**Putrescine (entries 1 to 164 of 329)**

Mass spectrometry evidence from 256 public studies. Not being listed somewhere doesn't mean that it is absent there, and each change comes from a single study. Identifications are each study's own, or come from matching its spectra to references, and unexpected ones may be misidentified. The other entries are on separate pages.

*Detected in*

  feces (Homo sapiens) | 16 studies
  feces (Mus musculus) | 12 studies
  blood serum (Mus musculus) | 8 studies
  rumen fluid (Bos taurus) | 5 studies
  liver (Mus musculus) | 5 studies
  saliva (Homo sapiens) | 4 studies
  cecal contents (Mus musculus) | 4 studies
  gastrocnemius muscle (Mus musculus) | 4 studies
  leaf (Arabidopsis thaliana) | 3 studies
  blood serum (Homo sapiens) | 3 studies
  leaf (Nicotiana tabacum) | 3 studies
  cultured cells (Salmonella enterica) | 3 studies
  shoot (Arabidopsis thaliana) | 2 studies
  cultured cells (Chlamydomonas reinhardtii) | 2 studies
  larva (Danio rerio) | 2 studies
  cultured cells (Escherichia coli) | 2 studies
  HEK293 cells (Homo sapiens) | 2 studies
  cultured cells (Klebsiella pneumoniae) | 2 studies
  promastigotes (Leishmania donovani) | 2 studies
  shoot (Lotus japonicus) | 2 studies
  kidney (Mus musculus) | 2 studies
  blood plasma (Mus musculus) | 2 studies
  immortalized bone marrow-derived macrophages (Mus musculus) | 2 studies
  embryonic fibroblasts (Mus musculus) | 2 studies
  brain (Mus musculus) | 2 studies
  heart (Mus musculus) | 2 studies
  seed (Oryza sativa) | 2 studies
  rumen fluid (Ovis aries) | 2 studies
  tuber (Solanum tuberosum) | 2 studies
  blood serum (Sus scrofa) | 2 studies
  intestinal contents (Acrossocheilus fasciatus) | 1 study
  salivary gland (Aedes aegypti) | 1 study
  skin (Ahaetulla prasina) | 1 study
  jejunal mucosa (Anas platyrhynchos) | 1 study
  skin (Anas platyrhynchos) | 1 study
  whole body (Anopheles coluzzii with Plasmodium falciparum) | 1 study
  hindgut (Apis mellifera) | 1 study
  root (Arabidopsis thaliana) | 1 study
  seedling (Arabidopsis thaliana) | 1 study
  seed (Arabidopsis thaliana) | 1 study
  cell suspension culture (Arabidopsis thaliana) | 1 study
  aerial parts (Arabidopsis thaliana) | 1 study
  mycelium (Aspergillus fumigatus) | 1 study
  hemolymph (Bombus terrestris) | 1 study
  midgut (Bombyx mori) | 1 study
  liver (Bos grunniens) | 1 study
  rectal contents (Bos taurus) | 1 study
  feces (Bos taurus) | 1 study
  milk (Bos taurus) | 1 study
  mammary gland (Bos taurus) | 1 study
  mesophyll cells (Brassica napus) | 1 study
  shoot (Brassica napus) | 1 study
  whole organism (Caenorhabditis elegans) | 1 study
  young adult (Caenorhabditis elegans) | 1 study
  cultured cells (Candida glabrata) | 1 study
  cultured cells (Candidatus Pelagibacter) | 1 study
  skin (Capra hircus) | 1 study
  leaf (Chimonobambusa quadrangularis) | 1 study
  Vero cells (Chlorocebus aethiops) | 1 study
  pistil (Clematis) | 1 study
  root (Cucurbita pepo) | 1 study
  xylem (Dalbergia odorifera) | 1 study
  larva (Danio rerio with Streptococcus pneumoniae) | 1 study
  whole body (Drosophila melanogaster) | 1 study
  head (Drosophila melanogaster) | 1 study
  cultured cells (Dunaliella sp.) | 1 study
  whole organism (Eisenia fetida) | 1 study
  feces (Felis catus) | 1 study
  mycelium (Fusarium oxysporum) | 1 study
  cecal contents (Gallus gallus) | 1 study
  feces (Gallus gallus) | 1 study
  fruit flesh (Garcinia mangostana) | 1 study
  tempeh (Glycine max with Rhizopus sp.) | 1 study
  cultured cells (Hannaella zeae) | 1 study
  iPSC-derived cardiomyocytes (Homo sapiens) | 1 study
  HAP1 cells (Homo sapiens) | 1 study
  colorectal tumor (Homo sapiens) | 1 study
  carotid atherosclerotic plaque (Homo sapiens) | 1 study
  colostrum (Homo sapiens) | 1 study
  THLE-2 cells (Homo sapiens) | 1 study
  thrombus (Homo sapiens) | 1 study
  skin fibroblasts (Homo sapiens) | 1 study
  glioma cells (Homo sapiens) | 1 study
  biliary organoids (Homo sapiens) | 1 study
  colon (Homo sapiens) | 1 study
  A2780/DDP cells (Homo sapiens) | 1 study
  bronchial epithelial lining fluid (Homo sapiens) | 1 study
  nasal lavage fluid (Homo sapiens) | 1 study
  sputum (Homo sapiens) | 1 study
  Ramos cells (Homo sapiens) | 1 study
  B cells (Homo sapiens) | 1 study
  B cells (Homo sapiens with Human gammaherpesvirus 4) | 1 study
  PC-3M cells (Homo sapiens) | 1 study
  skin (Homo sapiens) | 1 study
  patient-derived xenograft tumor (Homo sapiens with Mus musculus) | 1 study
  breast tumor (Homo sapiens) | 1 study
  SCC13 cells (Homo sapiens) | 1 study
  MCF-7 cells (Homo sapiens) | 1 study
  MDA-MB-231 cells (Homo sapiens) | 1 study
  HSC-3 cells (Homo sapiens) | 1 study
  glioblastoma xenograft (Homo sapiens with Mus musculus) | 1 study
  nasal mucus (Homo sapiens) | 1 study
  neuroepithelial stem cells (Homo sapiens) | 1 study
  HepG2 cells (Homo sapiens) | 1 study
  H9 embryonic stem cells (Homo sapiens) | 1 study
  Jurkat cells (Homo sapiens) | 1 study
  MOLT-16 cells (Homo sapiens) | 1 study
  22Rv1 cells (Homo sapiens) | 1 study
  pancreas (Homo sapiens) | 1 study
  Panc 10.05 cells (Homo sapiens) | 1 study
  grain (Hordeum vulgare) | 1 study
  ISE6 cells (Ixodes scapularis) | 1 study
  ISE6 cells (Ixodes scapularis with Anaplasma phagocytophilum) | 1 study
  ISE6 cells (Ixodes scapularis with Borrelia burgdorferi) | 1 study
  ISE6 cells (Ixodes scapularis with Rickettsia buchneri) | 1 study
  shoot (Lotus burttii) | 1 study
  shoot (Lotus corniculatus) | 1 study
  shoot (Lotus creticus) | 1 study
  shoot (Lotus filicaulis) | 1 study
  shoot (Lotus tenuis) | 1 study
  shoot (Lotus uliginosus) | 1 study
  bud (Lycium barbarum) | 1 study
  forewing (Lycorma delicatula) | 1 study
  anterior insular cortex (Macaca fascicularis) | 1 study
  parietal cortex (Macaca fascicularis) | 1 study
  primary visual cortex (Macaca fascicularis) | 1 study
  blood plasma (Macaca mulatta with Plasmodium knowlesi) | 1 study
  cecal contents (Mus musculus with Clostridioides difficile) | 1 study
  feces (Mus musculus with Romboutsia ilealis) | 1 study
  heart left ventricle (Mus musculus) | 1 study
  group 2 innate lymphoid cells (Mus musculus) | 1 study
  eosinophils (Mus musculus) | 1 study
  hepatocellular carcinoma (Mus musculus) | 1 study
  intestinal contents (Mus musculus) | 1 study
  colon contents (Mus musculus) | 1 study
  MSIE cells (Mus musculus) | 1 study
  feces (Mus musculus with Saccharomyces boulardii) | 1 study
  mammary epithelial organoids (Mus musculus) | 1 study
  subcutaneous adipose tissue (Mus musculus) | 1 study
  lung (Mus musculus) | 1 study
  colonic contents (Mus musculus) | 1 study
  gut contents (Mus musculus) | 1 study
  lens (Mus musculus) | 1 study
  embryonic stem cells (Mus musculus) | 1 study
  placenta (Mus musculus) | 1 study
  fetal serum (Mus musculus) | 1 study
  induced renal tubular epithelial cells (Mus musculus) | 1 study
  mIMCD-3 cells (Mus musculus) | 1 study
  cerebral cortex (Mus musculus) | 1 study
  macrophages (Mus musculus) | 1 study
  striatum (Mus musculus) | 1 study
  bone marrow-derived macrophages (Mus musculus) | 1 study
  quadriceps muscle (Mus musculus) | 1 study
  cultured cells (Nostoc sp.) | 1 study
  flower (Oldenlandia corymbosa) | 1 study
  fruit (Oldenlandia corymbosa) | 1 study
  leaf (Oldenlandia corymbosa) | 1 study
  stem (Oldenlandia corymbosa) | 1 study
  flower (Oldenlandia diffusa) | 1 study
  fruit (Oldenlandia diffusa) | 1 study
  leaf (Oldenlandia diffusa) | 1 study
  stem (Oldenlandia diffusa) | 1 study
  head kidney monocytes/macrophages (Oreochromis niloticus) | 1 study
  grain (Oryza sativa) | 1 study